== Epicatechin ==

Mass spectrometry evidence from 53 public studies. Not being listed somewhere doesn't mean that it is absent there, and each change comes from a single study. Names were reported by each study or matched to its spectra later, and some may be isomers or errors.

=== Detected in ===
feces (Homo sapiens): 7 studies
wine (Vitis vinifera): 3 studies
leaf (Camellia sinensis): 2 studies
leaf (Ginkgo biloba): 2 studies
fruit and vegetable juice (Malus domestica with Brassica oleracea with Rubus fruticosus with Citrus aurantiifolia with Zingiber officinale): 2 studies
leaf (Vitis vinifera): 2 studies
bark (Acacia mearnsii): 1 study
leaf (Bougainvillea spectabilis): 1 study
tea infusion (Camellia sinensis): 1 study
inflorescence (Cannabis sativa): 1 study
pistil (Clematis): 1 study
needle (Cryptomeria fortunei): 1 study
tuber (Dioscorea polystachya): 1 study
leaf (Epimedium brevicornu): 1 study
leaf (Epimedium brevicornu with Aspergillus cristatus): 1 study
root (Fragaria x ananassa): 1 study
fruit (Fragaria x ananassa): 1 study
fruit (Fragaria × ananassa): 1 study
fruit peel (Garcinia mangostana): 1 study
leaf (Kandelia obovata): 1 study
flower bud (Malus domestica): 1 study
fruit flesh (Malus domestica): 1 study
flower (Oldenlandia corymbosa): 1 study
fruit (Oldenlandia corymbosa): 1 study
leaf (Oldenlandia corymbosa): 1 study
root (Oldenlandia corymbosa): 1 study
stem (Oldenlandia corymbosa): 1 study
fruit (Oldenlandia diffusa): 1 study
root (Oldenlandia diffusa): 1 study
root (Paeonia lactiflora): 1 study
rhizome (Paris fargesii): 1 study
rhizome (Paris forrestii): 1 study
rhizome (Paris polyphylla var. yunnanensis): 1 study
needle (Pinus nigra): 1 study
in vitro shoots (Populus nigra): 1 study
callus (Rhododendron bailiense): 1 study
berry (Ribes nigrum): 1 study
petal (Rosa chinensis): 1 study
flower (Salix songarica): 1 study
leaf (Salix songarica): 1 study
seed (Sorghum bicolor): 1 study
seed (Vicia faba): 1 study
grape juice (Vitis labrusca): 1 study
berry (Vitis vinifera): 1 study
pasture forage (microbial community): 1 study
supragingival dental plaque (microbial community with Homo sapiens): 1 study
rhizosphere soil (microbial community with Arachis hypogaea): 1 study

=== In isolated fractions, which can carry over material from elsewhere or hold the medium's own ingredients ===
root, root exudates (Musa acuminata): 1 study

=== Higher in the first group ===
white vs full red stage, FaCMT3 mutant fruit [fruit of cultivated strawberry (Fragaria x ananassa 'Benihoppe')]: 8.6× (n=6)
Tuscan cv. Crognola vs commercial cv. Durone, 2016 [destoned fruits (flesh and skin) of sweet cherry Prunus avium]: 7.8× (n=6)
Tuscan cv. Morellona vs commercial cv. Durone, 2016 [destoned fruits (flesh and skin) of sweet cherry Prunus avium]: 6.9× (n=6)
50 vs 30 days after pollination [exocarp of developing Juglans mandshurica fruit]: 5.2× (n=3)
70 vs 30 days after pollination [exocarp of developing Juglans mandshurica fruit]: 3.1× (n=3)
esca chlorotic leaves vs healthy vines [leaves of field-grown Vitis vinifera 'Malvasia Fina' vines]: 1.6× (n=6)
winter vs summer [needles of mature Cryptomeria fortunei trees]: 29× (n=3)
peanut-oilseed rape rotation vs peanut monoculture [rhizosphere soil of field-grown peanut (Arachis hypogaea) plants at flowering in a long-term cropping experiment]: 25× (n=7)
fourth vs first sampling (60 days later), tea intercropping [roots of Paeonia lactiflora (white peony) plants]: 1.9× (n=3)
glutinous cultivar GJH1 vs non-glutinous cultivar BTx623 [developing grains of Sorghum bicolor 32 days after flowering]: 380× (n=3)
120 vs 90 days after planting [tubers of 'Tiegun' yam (Dioscorea polystachya)]: 4.5× (n=6)
150 vs 90 days after planting [tubers of 'Tiegun' yam (Dioscorea polystachya)]: 2.7× (n=6)

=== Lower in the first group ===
light (14 h light/10 h dark, 40 days) vs continuous darkness [seedling-derived callus of Rhododendron bailiense]: 1.8× (n=6)
black rice varieties vs red rice varieties [mature unmilled grains of Asian rice (Oryza sativa) varieties]: 1.7× (n=24)
esca scorched vs chlorotic leaves [leaves of field-grown Vitis vinifera 'Malvasia Fina' vines]: 1.5× (n=6)
45 vs 30 days after anthesis, grain cultivar QiDou No.2 [developing seeds of Vicia faba]: 3100× (n=6)
45 vs 30 days after anthesis, vegetable cultivar TongCanXian No.7 [developing seeds of Vicia faba]: 1200× (n=6)

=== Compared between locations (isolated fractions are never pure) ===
fruit vs flower [Oldenlandia diffusa]: quantified only in O. diffusa fruit (n=6)
leaf vs root [Oldenlandia corymbosa]: 5.7× lower (n=6)
stem vs root [Oldenlandia corymbosa]: 4.8× lower (n=6)